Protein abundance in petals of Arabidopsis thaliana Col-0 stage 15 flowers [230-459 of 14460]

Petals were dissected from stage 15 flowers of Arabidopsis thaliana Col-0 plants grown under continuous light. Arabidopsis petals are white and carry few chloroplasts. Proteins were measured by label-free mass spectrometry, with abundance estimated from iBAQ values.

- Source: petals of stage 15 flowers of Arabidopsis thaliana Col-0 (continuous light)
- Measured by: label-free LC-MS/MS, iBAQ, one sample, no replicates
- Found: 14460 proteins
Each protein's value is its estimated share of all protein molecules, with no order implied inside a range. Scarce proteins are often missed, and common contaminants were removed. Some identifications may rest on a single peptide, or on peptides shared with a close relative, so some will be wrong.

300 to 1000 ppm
ADP,ATP carrier protein 2, mitochondrial (AAC2); Acetyl-CoA acetyltransferase 2 (ACCT2); ATP-citrate synthase beta chain protein 2 (ACLB-2); Aconitate hydratase 3, mitochondrial (ACO3); ACT1; Aspartyl protease AED3 (AED3); Peroxisomal fatty acid beta-oxidation multifunctional protein AIM1 (AIM1); Alanine aminotransferase 1, mitochondrial (ALAAT1); Aldehyde dehydrogenase family 3 member F1 (ALDH3F1); Aldehyde dehydrogenase family 7 member B4 (ALDH7B4); Allene oxide cyclase 4, chloroplastic (AOC4); Aspartic proteinase A1 (APA1); Aspartyl protease family protein 2 (APF2); Aspartate aminotransferase, mitochondrial (ASP1).
Aspartate aminotransferase 3, chloroplastic (ASP3); Aspartate aminotransferase, chloroplastic (ASP5); Protein ASPARTIC PROTEASE IN GUARD CELL 1 (ASPG1); 3-hydroxyisobutyryl-CoA hydrolase-like protein 5 (At1g06550); At1g12570 (At1g12570); Probable phosphoglucomutase, cytoplasmic 1 (At1g23190); Phosphoribulokinase, chloroplastic (At1g32060); Probable histone H2AXb (At1g54690); Probable aldo-keto reductase 4 (At1g60710); Isoflavone reductase homolog P3 (At1g75280); At1g75300 (At1g75300); Succinate--CoA ligase [ADP-forming] subunit beta, mitochondrial (At2g20420); Translocon-associated protein subunit alpha (At2g21160); Probable ATP synthase 24 kDa subunit, mitochondrial (At2g21870).
Tropinone reductase homolog At2g29340 (At2g29340); Histone H1.2 (At2g30620); Berberine bridge enzyme-like 16 (At2g34810); soluble epoxide hydrolase (At3g05600); MD-2-related lipid recognition domain-containing protein / ML domain-containing protein (At3g11780); UspA domain-containing protein (At3g11930); Nascent polypeptide-associated complex subunit alpha-like protein 1 (At3g12390); (thale cress) hypothetical protein (At3g13390); AT3g17020/K14A17_14 (At3g17020); Dienelactone hydrolase domain-containing protein (At3g23600); Glutathione reductase, cytosolic (At3g24170); Uncharacterized protein At3g28830 (At3g28830); Malate dehydrogenase, chloroplastic (At3g47520); AT3G52500.
Peptidase A1 domain-containing protein (At3g54400); Endoglucanase 17 (At4g02290); (thale cress) hypothetical protein (At4g24130); (thale cress) hypothetical protein (At5g07560); AT5G08060; NADH dehydrogenase [ubiquinone] flavoprotein 1, mitochondrial (At5g08530); Guanosine nucleotide diphosphate dissociation inhibitor At5g09550 (At5g09550); 3-hydroxyacyl-[acyl-carrier-protein] dehydratase (At5g10160); RNA helicase (At5g11200); ATP synthase subunit O, mitochondrial (At5g13450); Nascent polypeptide-associated complex subunit alpha-like protein 3 (At5g13850); Beta-D-glucan exohydrolase-like protein (At5g20950); Stress-response A/B barrel domain-containing protein At5g22580 (At5g22580); ATP synthase subunit delta', mitochondrial (At5g47030).
Uncharacterized protein At5g48480 (At5g48480); Probable NADH dehydrogenase [ubiquinone] 1 alpha subcomplex subunit 5, mitochondrial (At5g52840); Chaperone protein dnaJ 3 (ATJ3); ATOZI1; ATP synthase subunit gamma, mitochondrial (ATPC); UDP-D-apiose/UDP-D-xylose synthase 2 (AXS2); Beta-amylase 5 (BAM5); 2-Cys peroxiredoxin BAS1, chloroplastic (BAS1); Beta-D-xylosidase 1 (BXL1); Catalase-3 (CAT3); NADH-cytochrome b5 reductase-like protein (CBR2); CBS domain-containing protein CBSX3, mitochondrial (CBSX3); Protein ECERIFERUM 2 (CER2); Clathrin heavy chain 2 (CHC2).
Chalcone synthase (CHS); Probable calcium-binding protein CML13 (CML13); Calnexin homolog 1 (CNX1); Cytochrome c oxidase subunit 6b-1 (COX6B-1); 10 kDa chaperonin, mitochondrial (CPN10); 20 kDa chaperonin, chloroplastic (CPN20); Chaperonin CPN60, mitochondrial (CPN60); Chaperonin 60 subunit alpha 1, chloroplastic (CPN60A1); Chaperonin 60 subunit beta 1, chloroplastic (CPN60B1); Calreticulin-1 (CRT1); Calreticulin-2 (CRT2); Superoxide dismutase [Cu-Zn] 3 (CSD3); Cyclase-like protein 3 (CYCLASE3); Cysteine proteinase inhibitor 4 (CYS4).
Cysteine proteinase inhibitor 5 (CYS5); Cytochrome b5 isoform E (CYTB5-E); BAHD acyltransferase DCR (DCR); Delta(24)-sterol reductase (DIM); Dirigent protein 20 (DIR20); Protein DJ-1 homolog A (DJ1A); Protein DMP2 (DMP2); Pyruvate dehydrogenase E1 component subunit alpha-1, mitochondrial (E1 ALPHA); Eukaryotic initiation factor 4A-1 (EIF4A1); Dihydrolipoyllysine-residue acetyltransferase component 5 of pyruvate dehydrogenase complex, chloroplastic (EMB3003); Early nodulin-like protein 14 (ENODL14); Early nodulin-like protein 15 (ENODL15); Early nodulin-like protein 19 (ENODL19); Early nodulin-like protein 2 (ENODL2).
Dehydrin ERD10 (ERD10); Expansin-A6 (EXPA6); Naringenin,2-oxoglutarate 3-dioxygenase (F3H); Fructose-bisphosphate aldolase 2, chloroplastic (FBA2); Ferredoxin-3, chloroplastic (FD3); Fasciclin-like arabinogalactan protein 2 (FLA2); Fasciclin-like arabinogalactan protein 7 (FLA7); Bifunctional protein FolD 2 (FOLD2); Glyceraldehyde-3-phosphate dehydrogenase GAPA1, chloroplastic (GAPA1); Aminomethyltransferase, mitochondrial (GDCST); Germin-like protein subfamily 3 member 3 (GER3); Gamma-glutamyl hydrolase 2 (GGH2); Glutamine synthetase cytosolic isozyme 1-2 (GLN1-2); Glutamine synthetase, chloroplastic/mitochondrial (GLN2).
Glycerol kinase (GLPK); Probable phospholipid hydroperoxide glutathione peroxidase 6, mitochondrial (GPX6); 14-3-3-like protein GF14 epsilon (GRF10); 14-3-3-like protein GF14 phi (GRF4); Glutathione S-transferase F9 (GSTF9); Glutathione S-transferase U17 (GSTU17); Glutathione S-transferase U19 (GSTU19); Adenylylsulfatase HINT1 (HINT1); Heat shock 70 kDa protein 6, chloroplastic (HSP70-6); Endoplasmin homolog (HSP90-7); Hexokinase-1 (HXK1); Isocitrate dehydrogenase [NAD] regulatory subunit 1, mitochondrial (IDH1); Isocitrate dehydrogenase [NAD] catalytic subunit 5, mitochondrial (IDH5); Isopentenyl-diphosphate Delta-isomerase I, chloroplastic (IPP1).
3-oxoacyl-[acyl-carrier-protein] synthase I, chloroplastic (KAS1); Long chain acyl-CoA synthetase 1 (LACS1); Dihydrolipoyl dehydrogenase 1, mitochondrial (LPD1); Dihydrolipoyl dehydrogenase 2, chloroplastic (LPD2); Leucine-rich repeat extensin-like protein 3 (LRX3); Leucine-rich repeat extensin-like protein 4 (LRX4); GDSL esterase/lipase LTL1 (LTL1); Non-specific lipid-transfer protein 6 (LTP6); Peroxisomal fatty acid beta-oxidation multifunctional protein MFP2 (MFP2); Enoyl-[acyl-carrier-protein] reductase [NADH], chloroplastic (MOD1); Probable mitochondrial-processing peptidase subunit beta, mitochondrial (MPPbeta); Nucleoside diphosphate kinase 1 (NDK1); Nucleoside diphosphate kinase III, chloroplastic/mitochondrial (NDPK3); Thioredoxin reductase 2 (NTR2).
Cysteine synthase 1 (OASA1); Proteasome subunit alpha type-2-A (PAB1); Proteasome subunit alpha type-3 (PAG1); Patellin-1 (PATL1); Proteasome subunit beta type-6 (PBA1); Proteasome subunit beta type-1 (PBF1); Pyruvate dehydrogenase E1 component subunit alpha-3, chloroplastic (PDH-E1 ALPHA); Pyruvate dehydrogenase E1 component subunit beta-1, mitochondrial (PDH2); Cytochrome f (petA); 6-phosphogluconate dehydrogenase, decarboxylating 2 (PGD2); D-3-phosphoglycerate dehydrogenase 1, chloroplastic (PGDH1); 2,3-bisphosphoglycerate-independent phosphoglycerate mutase 1 (PGM1); Probable 2,3-bisphosphoglycerate-independent phosphoglycerate mutase 2 (PGM2); Aquaporin PIP1-1 (PIP1-1).
Aquaporin PIP2-1 (PIP2-1); Phospholipase D alpha 1 (PLDALPHA1); Pectinesterase/pectinesterase inhibitor 3 (PME3); Gamma-aminobutyrate transaminase POP2, mitochondrial (POP2); Serine/threonine-protein phosphatase PP2A-4 catalytic subunit (PP2A4); Soluble inorganic pyrophosphatase 2 (PPA2); Profilin-1 (PRF1); Profilin-5 (PRF5); Peroxiredoxin-2E, chloroplastic (PRXIIE); Peroxiredoxin-2F, mitochondrial (PRXIIF); Photosystem I P700 chlorophyll a apoprotein A1 (psaA); Photosystem I P700 chlorophyll a apoprotein A2 (psaB); Photosystem I reaction center subunit II-1, chloroplastic (psaD1); Photosystem I reaction center subunit III, chloroplastic (PSAF).
Photosystem I reaction center subunit XI, chloroplastic (PSAL); Oxygen-evolving enhancer protein 3-1, chloroplastic (PSBQ1); Dihydropyrimidine dehydrogenase (NADP(+)), chloroplastic (PYD1); Cysteine protease RD19A (RD19A); Large ribosomal subunit protein uL1z (RPL10AA); Large ribosomal subunit protein uL16x (RPL10C); Large ribosomal subunit protein uL11y (RPL12B); Large ribosomal subunit protein uL22y (RPL17B); Large ribosomal subunit protein eL22z (RPL22B); Large ribosomal subunit protein eL28y (RPL28C); Large ribosomal subunit protein eL30y (RPL30B); Large ribosomal subunit protein eL34x (RPL34C); Large ribosomal subunit protein uL29z (RPL35A); Large ribosomal subunit protein eL38z/eL38y (RPL38A).
Large ribosomal subunit protein uL30y (RPL7B); Large ribosomal subunit protein uL2z (RPL8A); 26S proteasome non-ATPase regulatory subunit 14 homolog (RPN11); Small ribosomal subunit protein eS10x (RPS10C); Small ribosomal subunit protein uS11z (RPS14A); Small ribosomal subunit protein eS24z (RPS24A); Small ribosomal subunit protein eS25y (RPS25B); Small ribosomal subunit protein eS27y (RPS27B); Small ribosomal subunit protein eS27w (RPS27D); Small ribosomal subunit protein eS28z/eS28y (RPS28A); Small ribosomal subunit protein eS28x (RPS28C); Small ribosomal subunit protein eS30z/eS30y/eS30x (RPS30A); Small ribosomal subunit protein eS1y (RPS3AB); Small ribosomal subunit protein eS7z (RPS7A).
26S proteasome regulatory subunit 8 homolog A (RPT6A); Reticulon-like protein B1 (RTNLB1); Senescence-specific cysteine protease SAG12 (SAG12); Adenosylhomocysteinase 2 (SAHH2); S-adenosylmethionine synthase 2 (SAM2); Small COPII coat GTPase SAR1A (SAR1A); Subtilisin-like protease SBT1.3 (SBT1.3); Subtilisin-like protease SBT1.4 (SBT1.4); Subtilisin-like protease SBT1.7 (SBT1.7); Serine carboxypeptidase-like 25 (SCPL25); Serine carboxypeptidase-like 48 (SCPL48); Succinate dehydrogenase [ubiquinone] iron-sulfur subunit 1, mitochondrial (SDH2-1); Succinate dehydrogenase subunit 6, mitochondrial (SDH6); Short-chain dehydrogenase/reductase SDRA (SDRA).
Serine hydroxymethyltransferase 1, mitochondrial (SHM1); sks4; Spermidine synthase 1 (SPDSYN1); Small ubiquitin-related modifier 1 (SUMO1); Sucrose synthase 1 (SUS1); Myrosinase 1 (TGG1); Eukaryotic translation initiation factor 3 subunit I (TIF3I1); Triosephosphate isomerase, chloroplastic (TIM); Thioredoxin M2, chloroplastic (TRXM2); TUBA3; Tubulin beta-4 chain (TUBB4); Tubulin beta-5 chain (TUBB5); Bifunctional UDP-glucose 4-epimerase and UDP-xylose 4-epimerase 1 (UGE1); UDP-glycosyltransferase 79B3 (UGT79B3).
Flavonol 7-O-rhamnosyltransferase (UGT89C1); UDP-glucuronic acid decarboxylase 3 (UXS3); V-type proton ATPase subunit G1 (VHA-G1); Xyloglucan endotransglucosylase/hydrolase protein 24 (XTH24); Xylose isomerase (XYLA); ATP synthase protein YMF19 (YMF19).